## Fructose bisphosphate

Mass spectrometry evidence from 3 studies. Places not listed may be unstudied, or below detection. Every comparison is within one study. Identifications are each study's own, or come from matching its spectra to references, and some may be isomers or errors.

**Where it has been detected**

• embryo (Anopheles gambiae) | 1 study
• liver (Mus musculus) | 1 study
• cultured cells (Saccharomyces cerevisiae) | 1 study

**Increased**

• 36-38 h vs 4-6 h after laying, dsGFP control embryos — embryos laid by blood-fed Anopheles gambiae females — 3.1-fold (n=3)

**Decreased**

• maternal AgTL2 knockdown vs dsGFP control, embryos at 36-38 h after laying — embryos laid by blood-fed Anopheles gambiae females — 6.2-fold (n=3)